## Pantetheine 4'-phosphate

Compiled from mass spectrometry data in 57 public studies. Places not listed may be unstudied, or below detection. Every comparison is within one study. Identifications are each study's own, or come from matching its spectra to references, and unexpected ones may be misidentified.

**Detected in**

- liver (Mus musculus)	8 studies
- HEK293 cells (Homo sapiens)	2 studies
- cultured cells (Klebsiella pneumoniae)	2 studies
- gastrocnemius muscle (Mus musculus)	2 studies
- quadriceps muscle (Mus musculus)	2 studies
- brain (Mus musculus)	2 studies
- cultured cells (Staphylococcus aureus)	2 studies
- cultured cells (Bacteria)	1 study
- skeletal muscle (Capra hircus)	1 study
- CHO cells (Cricetulus griseus)	1 study
- head (Drosophila melanogaster)	1 study
- whole body (Drosophila melanogaster)	1 study
- muscle (Drosophila melanogaster)	1 study
- gut (Eisenia fetida)	1 study
- cultured cells (Escherichia coli)	1 study
- subcutaneous adipose tissue (Gallus gallus domesticus)	1 study
- cultured cells (Hannaella zeae)	1 study
- liver (Homo sapiens)	1 study
- AGS cells (Homo sapiens)	1 study
- Hep3B cells (Homo sapiens)	1 study
- podocytes (Homo sapiens)	1 study
- A2780/DDP cells (Homo sapiens)	1 study
- Ramos cells (Homo sapiens)	1 study
- PC-3M cells (Homo sapiens)	1 study
- patient-derived xenograft tumor (Homo sapiens with Mus musculus)	1 study
- breast tumor (Homo sapiens)	1 study
- MCF-7 cells (Homo sapiens)	1 study
- MDA-MB-231 cells (Homo sapiens)	1 study
- glioblastoma xenograft (Homo sapiens with Mus musculus)	1 study
- H9 embryonic stem cells (Homo sapiens)	1 study
- Panc 10.05 cells (Homo sapiens)	1 study
- ISE6 cells (Ixodes scapularis)	1 study
- ISE6 cells (Ixodes scapularis with Anaplasma phagocytophilum)	1 study
- ISE6 cells (Ixodes scapularis with Borrelia burgdorferi)	1 study
- ISE6 cells (Ixodes scapularis with Rickettsia buchneri)	1 study
- tumor-associated macrophages (Mus musculus)	1 study
- MSIE cells (Mus musculus)	1 study
- liver tumor (Mus musculus)	1 study
- epididymal white adipose tissue (Mus musculus)	1 study
- skeletal muscle (Mus musculus)	1 study
- visceral white adipose tissue (Mus musculus)	1 study
- embryonic stem cells (Mus musculus)	1 study
- prostate (Mus musculus)	1 study
- cecal contents (Mus musculus)	1 study
- embryonic fibroblasts (Mus musculus)	1 study
- striatum (Mus musculus)	1 study
- heart (Mus musculus)	1 study
- cultured cells (Pseudomonas protegens)	1 study
- cultured cells (Pseudomonas umsongensis)	1 study
- esophagus (Rattus norvegicus)	1 study
- liver (Rattus norvegicus)	1 study
- CTX TNA2 cells (Rattus norvegicus)	1 study
- cultured cells (Saccharomyces cerevisiae)	1 study
- cultured cells (Salmonella enterica)	1 study
- cultured cells (Streptomyces coelicolor)	1 study
- heart (Sus scrofa)	1 study

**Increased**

- cisplatin (10 µM, 24 h) vs control — cisplatin-resistant human A2780/DDP ovarian cancer cells — 2.4-fold (n=3)
- pvdA deletion vs wild type, both grown with 2.0 mg/L cadmium — cells of Pseudomonas umsongensis strain CR14 — 2.9-fold (n=6)
- Pkm2 knockout (4-hydroxytamoxifen-induced Cre-ER) vs wild type — immortalized mouse embryonic fibroblasts (Pkm2 floxed, Cre-ER) — 2.8-fold (n=4)
- refed with glucose (1 h) vs fasted, on control diet — bodies (thorax and abdomen) of adult male Drosophila melanogaster (w1118CS) — 3.7-fold (n=5)
- refed with glucose (1 h) vs fasted, after 7 days of high sugar diet — bodies (thorax and abdomen) of adult male Drosophila melanogaster (w1118CS) — 1.7-fold (n=5)

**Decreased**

- KMT9α siRNA knockdown vs control siRNA (72 h) — human PC-3M prostate cancer cells — 15-fold (n=6)